Title: Field warming and metabolites in rice superior-spikelet grains at 15 days after flowering

Field plots of rice were warmed during grain filling, by about 2 °C during the day and 4 °C at night, and compared with ambient plots. Dehulled grains from superior spikelets, which flower first and fill fastest, were collected 15 days after flowering and profiled by untargeted liquid chromatography–mass spectrometry in negative ion mode.

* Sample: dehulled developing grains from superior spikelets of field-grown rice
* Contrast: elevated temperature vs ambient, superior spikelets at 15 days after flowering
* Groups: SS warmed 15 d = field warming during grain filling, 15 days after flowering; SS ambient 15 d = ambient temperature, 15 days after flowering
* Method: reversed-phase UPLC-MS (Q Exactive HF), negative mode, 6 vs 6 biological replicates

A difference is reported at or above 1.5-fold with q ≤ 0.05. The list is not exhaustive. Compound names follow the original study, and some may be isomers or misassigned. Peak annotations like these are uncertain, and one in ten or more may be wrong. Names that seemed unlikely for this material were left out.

Of 57 compounds compared, 4 were higher and 9 lower in “SS warmed 15 d” than in “SS ambient 15 d”.

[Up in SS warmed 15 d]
* N-Acetylglutamic acid [2.5×, 6/6 agree, q=6e-12]
* Aspartic acid [2.4×, 6/6 agree, q=3e-10]
* Isoschaftoside [2×, 6/6 agree, q=1e-06]
* Glycerophosphoethanolamine [1.6×, 6/6 agree, q=5e-06]

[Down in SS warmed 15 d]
* 12-Hydroxyjasmonic acid [21×, 6/6 agree, q=3e-10]
* 2-Oxoglutaric acid [2.6×, 6/6 agree, q=4e-06]
* Sedoheptulose 7-phosphate [2.6×, 6/6 agree, q=6e-07]
* Ketoleucine [2.2×, 6/6 agree, q=6e-12]
* LPI 18:3 [1.9×, 6/6 agree, q=6e-06]
* Fructose 6-phosphate [1.7×, 6/6 agree, q=8e-07]
* Glucose 6-phosphate [1.7×, 6/6 agree, q=0.0002]
* 12-OPDA [1.7×, 6/6 agree, q=2e-05]
* Glycerol 3-phosphate [1.6×, 6/6 agree, q=0.0002]

12-Hydroxyjasmonic acid fell about twentyfold under warming, alongside lower sugar phosphates (glucose, fructose and sedoheptulose phosphates), 2-oxoglutaric acid and ketoleucine. Aspartic acid and N-acetylglutamic acid rose. The same pattern separates 15-day from 30-day grains, so warmed grains may simply be further along in filling.